Metabolites detected in serum of antibiotic-treated mice given fecal transplants from irradiated and non-irradiated donors

Donor mice were exposed to ionizing radiation, and their feces were collected one to four weeks afterwards. Recipient mice were first given a mix of antibiotics to deplete their own gut bacteria, then received these fecal transplants. Their serum was then surveyed by untargeted liquid chromatography–mass spectrometry in positive and negative ion modes. The list gives the metabolites identified across all recipients together, including those given feces from non-irradiated donors, without amounts.

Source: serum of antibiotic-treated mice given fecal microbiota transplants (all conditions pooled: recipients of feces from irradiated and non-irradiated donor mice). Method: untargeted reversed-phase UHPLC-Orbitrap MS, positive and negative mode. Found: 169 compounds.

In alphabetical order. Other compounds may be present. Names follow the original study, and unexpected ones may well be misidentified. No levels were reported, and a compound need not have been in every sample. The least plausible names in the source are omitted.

* 1-Methylhistamine
* 12-Ketodeoxycholic acid
* 2-Hydroxyisocaproic acid
* 3,7-Dihydroxy-12-oxocholanoic acid
* 3-Hydroxybutyric acid
* 3-Methyl-2-oxovaleric acid
* 4-Ethylphenyl sulfate
* 5-Hydroxyindoleacetic acid
* 7-Ketodeoxycholic acid
* 9-HODE
* Adenine
* Allantoin
* alpha-Muricholic acid
* Arginine
* Azelaic acid
* Betaine
* Biliverdin
* CAR 12:0
* CAR 14:0
* CAR 16:0
* CAR 18:1
* CAR 2:0
* CAR 3:0
* CAR 4:0
* CAR 4:0;OH
* CAR 6:0
* Carnitine
* Cholic acid
* Choline
* Citric acid
* Citrulline
* Corticosterone
* Creatine
* Daidzein
* Daidzein 4'-sulfate
* Deoxycholic acid
* Deoxyuridine
* Docosahexaenoic acid
* Docosapentaenoic acid
* FA 22:4
* FA 22:5
* Fructoselysine
* gamma-Glu-Val
* Glu-Leu
* Glucose
* Glutamine
* Glutaric acid
* Gly-Val
* Glycerophosphocholine
* Hexadecanedioic acid
* Hexanoylglycine
* HexCer 18:1;O2/16:0
* Hippuric acid
* Histidine
* Hydroquinone sulfate
* Indole-3-propionic acid
* Indoxyl sulfate
* Isobutyrylglycine
* Isovalerylglycine
* Kynurenine
* Lactic acid
* LPA 16:0
* LPA 18:0
* LPA 18:1
* LPA 18:2
* LPA 20:4
* LPC 14:0
* LPC 15:0
* LPC 16:0
* LPC 16:1
* LPC 17:0
* LPC 18:0
* LPC 18:1
* LPC 18:2
* LPC 18:3
* LPC 20:0
* LPC 20:1
* LPC 20:2
* LPC 20:3
* LPC 20:4
* LPC 20:5
* LPC 22:5
* LPC 22:6
* LPC O-16:0
* LPC O-18:0
* LPC O-18:1
* LPC P-16:0
* LPC P-18:0
* LPE 16:0
* LPE 18:0
* LPE 18:1
* LPE 18:2
* LPE 20:4
* LPE 22:5
* LPE 22:6
* LPI 16:0
* LPI 18:0
* LPI 18:1
* LPI 18:2
* LPI 20:4
* Lysine
* Malic acid
* Methionine
* MG 18:1
* N-Acetylglutamic acid
* N-Acetylleucine
* N-Acetylmethionine
* N-Acetylphenylalanine
* N-Acetyltryptophan
* N-Acetyltyrosine
* Nicotinamide
* Ornithine
* p-Cresol glucuronide
* p-Cresol sulfate
* Pantothenic acid
* PC 14:0_18:1
* PC 15:0_18:1
* PC 16:0_18:2
* PC 17:0_18:2
* PC 17:0_22:6
* PC 18:0_20:4
* PC 18:0_22:6
* PC 18:1_18:1
* PC 18:1_18:2
* PC 34:1
* PC O-16:0/20:4
* PC O-16:0/22:6
* PC O-18:1/22:6
* PE 16:0_18:1
* PE 16:0_22:6
* PE 34:2
* PE 36:2
* PE 36:4
* PE 38:4
* PE 38:5
* PE O-16:0/18:2
* PE O-16:0/20:4
* PE O-16:0/22:6
* PE O-16:1/20:4
* PE O-16:1/22:6
* PE O-18:0/20:4
* PE O-18:1/18:2
* PE O-18:1/20:4
* PE O-18:1/22:6
* Phenol sulfate
* Phenylacetylglycine
* Phenylalanine
* Phenyllactic acid
* PI 18:0_18:2
* PI 18:0_20:4
* Pipecolic acid
* Proline
* SM 18:1;O2/16:0
* SM 18:1;O2/18:0
* SM 18:1;O2/24:1
* Sphinganine
* Sphingosine
* Suberic acid
* Taurine
* Tauro-alpha-muricholic acid
* Taurodeoxycholic acid
* Threonine
* Tiglylglycine
* Trimethylamine N-oxide
* Tryptophan
* Tyrosine
* Uracil
* Uric acid
* Ursodeoxycholic acid

Several compounds made by gut bacteria, or by the host from bacterial products, were detected, including indoxyl sulfate, p-cresol sulfate, phenylacetylglycine, hippuric acid, indole-3-propionic acid and trimethylamine N-oxide, which suits a study of transplanted microbiota. The bile acids include the rodent-specific alpha-muricholic and tauro-alpha-muricholic acids alongside the secondary bile acid deoxycholic acid and ursodeoxycholic acid. Daidzein and its sulfate most likely come from soy in standard chow.